TG 54:5

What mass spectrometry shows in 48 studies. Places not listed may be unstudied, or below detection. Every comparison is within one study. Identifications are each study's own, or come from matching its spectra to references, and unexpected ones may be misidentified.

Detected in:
* blood plasma (Homo sapiens) | 8 studies
* blood serum (Homo sapiens) | 3 studies
* liver (Mus musculus) | 3 studies
* blood plasma (Mus musculus) | 2 studies
* seedling (Arabidopsis thaliana) | 1 study
* young adult (Caenorhabditis elegans) | 1 study
* adult (Caenorhabditis elegans) | 1 study
* cultured cells (Chaetoceros tenuissimus) | 1 study
* seed (Chenopodium album) | 1 study
* seed (Chenopodium formosanum) | 1 study
* seed (Chenopodium quinoa) | 1 study
* blood plasma (Gadus morhua) | 1 study
* blood (Homo sapiens) | 1 study
* Huh7 cells (Homo sapiens) | 1 study
* aortic valve (Homo sapiens) | 1 study
* HEK293T cells (Homo sapiens) | 1 study
* skeletal muscle (Homo sapiens) | 1 study
* heart left ventricle (Homo sapiens) | 1 study
* neuroblastoma PDX-derived organoid cells (Homo sapiens) | 1 study
* urine (Homo sapiens) | 1 study
* breast milk (Homo sapiens) | 1 study
* SH-SY5Y cells (Homo sapiens) | 1 study
* colorectal cancer organoids (Homo sapiens) | 1 study
* THP-1 macrophages (Homo sapiens) | 1 study
* esophageal squamous cell carcinoma cells (Homo sapiens) | 1 study
* OVCAR-8 cells (Homo sapiens) | 1 study
* monocyte-derived macrophages (Homo sapiens with Mycobacterium tuberculosis) | 1 study
* gastrocnemius muscle (Mus musculus) | 1 study
* C2C12 cells (Mus musculus) | 1 study
* heart (Mus musculus) | 1 study
* inner ear (Mus musculus) | 1 study
* brown adipose tissue (Mus musculus) | 1 study
* bone marrow-derived megakaryocytes (Mus musculus) | 1 study
* cerebral cortex (Mus musculus) | 1 study
* alveolar macrophages (Mus musculus) | 1 study
* liver (Rattus norvegicus) | 1 study
* leaf (Solanum lycopersicum) | 1 study
* fruit pericarp (Solanum lycopersicum) | 1 study
* leaf (Zea mays) | 1 study
* ocean water column (microbial community) | 1 study

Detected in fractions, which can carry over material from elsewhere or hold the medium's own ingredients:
* liver, microsomes (Gadus morhua) | 1 study
* Huh7 cells, Golgi apparatus (Homo sapiens) | 1 study
* blood plasma, very-low-density lipoproteins (Homo sapiens) | 1 study
* brain, crude synaptosomal fraction (Rattus norvegicus) | 1 study
* brain, synaptosomes (Rattus norvegicus) | 1 study
* brain, synaptic junctions (Rattus norvegicus) | 1 study

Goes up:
* fasting blood plasma from people | congenital lipodystrophy vs healthy controls | 1.6× (n=14)
* blood plasma of male C57BL/6J background mice | high-fat diet vs chow, wild type | 2.4× (n=9)
* blood plasma of male C57BL/6J background mice | high-fat diet vs chow, ob/ob | 3.6× (n=7)
* megakaryocytes differentiated in culture with thrombopoietin from bone marrow cells of C57BL/6J mice | day 7 vs day 1 of megakaryocyte differentiation | 4.9× (n=3)
* mouse C2C12 cells | Scd1 knockout vs wild type, both differentiated for 96 h | 2× (n=3)
* mouse C2C12 cells | Scd1 knockout vs wild type, both differentiated with 10 µM oleic acid | 1.8× (n=3)
* heart of mice | Taz knockout vs wild type, both on control chow | 1.9× (n=6)
* megakaryocytes from bone marrow of C57BL/6J mice | day 7 thrombopoietin culture vs freshly isolated day 0 | 6.5× (n=3)
* whole 11-day-old Arabidopsis thaliana seedlings grown on agar plates | 200 mM NaCl (24 h) vs no NaCl, wild type | 1.6× (n=5)

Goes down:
* blood plasma of male C57BL/6J background mice | ob/ob vs wild type, both on chow diet | 1.8× (n=7)
* SV40 large T-immortalized mouse embryonic fibroblasts | A769662 (8 h) vs DMSO | 3.8× (n=3)
* SV40 large T-immortalized mouse embryonic fibroblasts | A769662 plus erastin vs erastin alone (8 h) | 2.8× (n=3)
* SV40 large T-immortalized mouse embryonic fibroblasts | TOFA (8 h) vs DMSO | 2.8× (n=3)
* SV40 large T-immortalized mouse embryonic fibroblasts | TOFA plus erastin vs erastin alone (8 h) | 5× (n=3)
* liver of high-fat-diet-fed Sprague Dawley rats | OPC-163493 2 mg/kg/day (2 weeks) vs vehicle, both on a high-fat diet | 2.3× (n=18)
* liver of high-fat-diet-fed Sprague Dawley rats | OPC-163493 4 mg/kg/day (2 weeks) vs vehicle, both on a high-fat diet | 2.2× (n=18)
* human OVCAR-8 ovarian carcinoma cells | MMD re-expression vs empty vector, both in MMD knockout | 2× (n=3)